**Telenomus remus pupae after 4 h at 2 °C versus 26 °C: positive-mode metabolites**

Telenomus remus is an egg parasitoid wasp reared for biological control of the fall armyworm, and its limited cold tolerance is a bottleneck in mass rearing. Parasitized host eggs were held at 2 °C or at the 26 °C control temperature for 4 h. The pupae were then dissected out and analysed as whole bodies by reverse-phase LC-MS in positive ion mode.

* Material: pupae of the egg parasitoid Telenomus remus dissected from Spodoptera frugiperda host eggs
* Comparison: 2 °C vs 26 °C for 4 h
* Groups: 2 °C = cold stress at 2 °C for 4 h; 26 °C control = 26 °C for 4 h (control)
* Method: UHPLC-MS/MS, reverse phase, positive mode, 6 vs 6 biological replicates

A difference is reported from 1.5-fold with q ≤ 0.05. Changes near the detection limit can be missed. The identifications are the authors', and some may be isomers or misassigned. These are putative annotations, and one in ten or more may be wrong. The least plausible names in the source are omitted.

Of 82 compounds tested, 5 were higher and 8 lower in “2 °C” than in “26 °C control”.

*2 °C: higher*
* N-Acetyldopamine [3.4x, 6/6 agree]
* Maltose [1.9x, 6/6 agree]
* CAR 10:0 [1.7x, 6/6 agree]
* CAR 18:0 [1.6x, 6/6 agree]
* CAR 16:1 [1.5x, 6/6 agree]

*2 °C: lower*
* Ala-Leu [3.5x, 6/6 agree]
* Ala-Ile [3x, 6/6 agree]
* Ala-Gln [2.2x, 6/6 agree]
* Val-Pro [1.9x, 6/6 agree]
* Spermidine [1.8x, 6/6 agree]
* Gly-Phe [1.7x, 6/6 agree]
* Ala-Ala [1.7x, 6/6 agree]
* CMP [1.5x, 6/6 agree]

N-Acetyldopamine shows the largest rise. It is a catecholamine that insects use to cross-link and harden cuticle. Maltose and several acylcarnitines (10:0, 16:1 and 18:0) are modestly higher, while short dipeptides, spermidine and CMP are lower. The study describes three replicates of 1000 pooled pupae per treatment, so the six samples per group are likely repeat measurements of fewer independent samples.